**Serum metabolites across wild-type, ApcMin/+ and berberine- or Wumei Wan-treated ApcMin/+ mice, negative ion mode**

ApcMin/+ mice carry a truncating mutation in the Apc tumour suppressor and spontaneously develop many intestinal adenomas, modelling familial adenomatous polyposis. Male ApcMin/+ mice on a 60% fat diet were gavaged daily for 10 weeks with water, berberine (100 mg/kg) or Wumei Wan (17 g/kg), and wild-type C57BL/6J mice on the same diet received water. Berberine is an isoquinoline alkaloid from Coptis and related plants. Wumei Wan is a traditional Chinese multi-herb formula that includes Coptis.

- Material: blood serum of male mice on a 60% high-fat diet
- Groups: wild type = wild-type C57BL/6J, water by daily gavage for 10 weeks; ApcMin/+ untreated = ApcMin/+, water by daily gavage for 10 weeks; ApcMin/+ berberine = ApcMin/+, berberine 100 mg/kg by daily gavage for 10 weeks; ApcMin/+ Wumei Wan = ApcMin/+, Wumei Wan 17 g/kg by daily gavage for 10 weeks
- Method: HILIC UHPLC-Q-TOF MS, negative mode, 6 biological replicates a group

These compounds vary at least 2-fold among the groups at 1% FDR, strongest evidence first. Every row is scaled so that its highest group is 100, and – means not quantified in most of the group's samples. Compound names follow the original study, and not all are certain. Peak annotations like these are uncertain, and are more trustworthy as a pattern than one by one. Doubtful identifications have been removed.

- Inosine	wild type = 2, ApcMin/+ untreated = 55, ApcMin/+ berberine = 37, ApcMin/+ Wumei Wan = 100
- Orotic acid	wild type = 17, ApcMin/+ untreated = 100, ApcMin/+ berberine = 68, ApcMin/+ Wumei Wan = 78
- Cer 18:1;O2/24:1	wild type = 10, ApcMin/+ untreated = 51, ApcMin/+ berberine = 44, ApcMin/+ Wumei Wan = 100
- Adenine	wild type = 23, ApcMin/+ untreated = 100, ApcMin/+ berberine = 83, ApcMin/+ Wumei Wan = 85
- Deoxyinosine	wild type = 10, ApcMin/+ untreated = 36, ApcMin/+ berberine = 39, ApcMin/+ Wumei Wan = 100
- Palmitoleic acid	wild type = 100, ApcMin/+ untreated = 15, ApcMin/+ berberine = 28, ApcMin/+ Wumei Wan = 32
- Hippuric acid	wild type = 22, ApcMin/+ untreated = 34, ApcMin/+ berberine = 12, ApcMin/+ Wumei Wan = 100
- Cer 18:1;O2/16:0	wild type = 17, ApcMin/+ untreated = 66, ApcMin/+ berberine = 34, ApcMin/+ Wumei Wan = 100
- Phenylalanine	wild type = 32, ApcMin/+ untreated = 100, ApcMin/+ berberine = 75, ApcMin/+ Wumei Wan = 76
- Cer 18:1;O2/22:0	wild type = 13, ApcMin/+ untreated = 42, ApcMin/+ berberine = 30, ApcMin/+ Wumei Wan = 100
- PI 38:6	wild type = 35, ApcMin/+ untreated = 80, ApcMin/+ berberine = 100, ApcMin/+ Wumei Wan = 87
- p-Cresol	wild type = 22, ApcMin/+ untreated = 84, ApcMin/+ berberine = 100, ApcMin/+ Wumei Wan = 52
- Citrulline	wild type = 32, ApcMin/+ untreated = 100, ApcMin/+ berberine = 57, ApcMin/+ Wumei Wan = 62
- Isobutyrylglycine	wild type = 100, ApcMin/+ untreated = 25, ApcMin/+ berberine = 25, ApcMin/+ Wumei Wan = 43
- alpha-Tocopherol	wild type = 38, ApcMin/+ untreated = 100, ApcMin/+ berberine = 93, ApcMin/+ Wumei Wan = 91
- Linoleic acid	wild type = 100, ApcMin/+ untreated = 34, ApcMin/+ berberine = 49, ApcMin/+ Wumei Wan = 51
- Myristic acid	wild type = 100, ApcMin/+ untreated = 32, ApcMin/+ berberine = 48, ApcMin/+ Wumei Wan = 46
- PE 16:0_20:4	wild type = 38, ApcMin/+ untreated = 54, ApcMin/+ berberine = 100, ApcMin/+ Wumei Wan = 90
- Uric acid	wild type = 36, ApcMin/+ untreated = 87, ApcMin/+ berberine = 99, ApcMin/+ Wumei Wan = 100
- 2-Hydroxybutyric acid	wild type = 40, ApcMin/+ untreated = 100, ApcMin/+ berberine = 98, ApcMin/+ Wumei Wan = 69
- Glycerophosphoric acid	wild type = 100, ApcMin/+ untreated = 46, ApcMin/+ berberine = 53, ApcMin/+ Wumei Wan = 62
- PE P-16:0/22:6	wild type = 100, ApcMin/+ untreated = 49, ApcMin/+ berberine = 67, ApcMin/+ Wumei Wan = 66
- Pyruvic acid	wild type = 100, ApcMin/+ untreated = 49, ApcMin/+ berberine = 46, ApcMin/+ Wumei Wan = 49

Inosine, orotic acid, adenine, phenylalanine and citrulline are lowest in wild-type serum. Ceramides (16:0, 22:0 and 24:1) are also lowest in wild-type mice and highest with Wumei Wan. Palmitoleic, linoleic and myristic acids and pyruvate peak in wild-type mice; mutant and wild-type animals may also differ in gut microbiota and origin, not only in genotype.